## Residual versus tumor mouse mammary organoids after oncogene withdrawal: spent-medium metabolites

In TetO-cMYC/TetO-Neu/MMTV-rtTA mammary organoids, doxycycline switches on the MYC and Neu oncogenes and produces tumor organoids. Withdrawing the drug silences the oncogenes, and the tumors regress to non-proliferating residual cells that model minimal residual disease. Spent medium from residual and tumor organoids, collected at the same time, was compared by targeted GC-MS.

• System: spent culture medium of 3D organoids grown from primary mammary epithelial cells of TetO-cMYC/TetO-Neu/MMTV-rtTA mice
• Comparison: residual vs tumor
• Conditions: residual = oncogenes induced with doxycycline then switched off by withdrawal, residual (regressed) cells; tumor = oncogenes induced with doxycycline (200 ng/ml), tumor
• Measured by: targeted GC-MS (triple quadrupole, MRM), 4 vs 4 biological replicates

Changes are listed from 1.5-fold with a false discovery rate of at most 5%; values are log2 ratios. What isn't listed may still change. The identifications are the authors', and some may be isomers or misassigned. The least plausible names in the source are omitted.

Of 29 compounds tested, 4 were higher and 4 lower in “residual” than in “tumor”.

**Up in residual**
name	log2_fold_change	same_direction_in	q
Glucose	+2.4	4/4	1e-05
Methionine	+1.4	4/4	0.0002
Phenylalanine	+1.2	4/4	4e-05
Glutamine	+0.6	4/4	0.002

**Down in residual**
compound	log2_fold_change	same_direction_in	q
Succinic acid	-1.2	4/4	8e-05
Fumaric acid	-1.2	4/4	7e-05
Alanine	-0.9	4/4	6e-05
Glutamic acid	-0.9	4/4	0.004

Compared with tumor medium, residual medium retains more glucose, methionine and phenylalanine and contains less succinic acid, fumaric acid, alanine and glutamic acid. This suggests lower consumption and release than in the proliferating tumor state. Residual organoids hold fewer dividing cells, and the values are not normalised to cell number.